**Phospholipid species in mouse bone marrow megakaryocytes after 7 days of thrombopoietin culture (negative-ion shotgun lipidomics)**

Bone marrow cells from C57BL/6J mice were cultured for a week with thrombopoietin, the cytokine that drives megakaryocyte maturation, with DMSO added as a vehicle control. Megakaryocytes were then enriched on a BSA gradient. Their lipids were measured by direct-infusion mass spectrometry in negative-ion mode, quantified against class-specific internal standards and normalized to protein. Megakaryocytes are the large, polyploid marrow cells that shed platelets and build an extensive internal membrane system as they mature.

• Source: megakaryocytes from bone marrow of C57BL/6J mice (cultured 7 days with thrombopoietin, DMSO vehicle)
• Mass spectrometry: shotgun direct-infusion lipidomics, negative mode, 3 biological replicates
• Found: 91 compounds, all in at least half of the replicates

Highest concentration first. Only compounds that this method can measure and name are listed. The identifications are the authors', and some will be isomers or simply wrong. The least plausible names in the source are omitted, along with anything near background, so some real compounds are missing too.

1. PC 16:0_18:1
2. PI 18:0_20:4
3. PE O-16:1_20:4
4. PI 18:0_20:3
5. PC 18:0_20:4
6. PC 16:0_20:4
7. PC 18:1_18:1
8. PE 18:0_20:4
9. PC 16:0_18:2
10. PE O-18:1_20:4
11. PS 18:0_20:4
12. PC 18:0_18:2
13. PC 16:0_16:0
14. PS 18:0_18:1
15. PE 18:0_18:1
16. PC 18:0_20:3
17. PC O-16:0/18:1
18. PC 18:1_20:4
19. PA 18:0_20:4
20. PE O-16:1_22:4
21. PC 18:1_18:2
22. PC O-18:0/20:4
23. PE 16:0_20:4
24. PE O-16:1_22:5
25. PE 16:0_18:1
26. PS 18:0_22:4
27. PE 18:1_18:1
28. PG 18:1_18:1
29. PE 18:1_22:6
30. PI 18:0_22:4
31. PE 18:0_22:4
32. PE O-16:1/18:1
33. PC 18:0_22:6
34. PE O-16:1_22:6
35. PS 16:0_20:4
36. PS 18:0_22:6
37. PE 18:1_20:4
38. PC 16:0_22:5
39. PS 18:0_18:2
40. PI 16:0_20:3
41. LPC 18:0
42. PI 18:0_22:5
43. PE O-18:1_22:5
44. LPE 20:4
45. PI 16:0_20:4
46. PE O-18:1_22:6
47. PE 16:0_22:5
48. PI 18:0_18:2
49. LPG 18:1
50. PE 18:0_18:2
51. LPC 16:0
52. LPE 18:0
53. PE O-16:1_18:2
54. PE O-18:1_18:2
55. PG 16:0_18:1
56. PG 18:1_18:2
57. PE O-18:0/20:4
58. PE 18:0_22:5
59. PE 18:1_18:2
60. PI 18:1_20:4 [seen in 2 of 3]
61. PS 16:0_18:2
62. PI 16:0_18:1 [seen in 2 of 3]
63. PE 16:0_18:2
64. PA 18:1_18:1
65. PI 18:0_18:1 [seen in 2 of 3]
66. LPC 18:1 [seen in 2 of 3]
67. LPI 18:0
68. PA 16:0_18:1
69. PI 16:0_18:2
70. LPI 20:4
71. PS 16:0_22:6 [seen in 2 of 3]
72. CL 72:6
73. LPG 18:0
74. PA 16:0_20:4
75. LPE 18:1
76. CL 72:7
77. PA 18:1_20:4
78. PE 18:2_20:4
79. CL 70:6
80. PA 18:1_18:2
81. LPE 16:0
82. PA 16:0_16:0
83. LPG 16:0
84. LPI 18:1
85. PA 16:0_18:2 [seen in 2 of 3]
86. CL 72:8
87. LPE 22:6
88. LPE 18:2
89. LPA 18:0
90. CL 70:7
91. LPA 16:0 [seen in 2 of 3]

Arachidonate (20:4) is the most common polyunsaturated chain among the leading species, carried by PI 18:0_20:4, PC 18:0_20:4, PC 16:0_20:4, PE 18:0_20:4 and ether-linked PE such as PE O-16:1_20:4. The gradient enriches megakaryocytes but does not make them pure, so other marrow-derived cells contribute to the profile.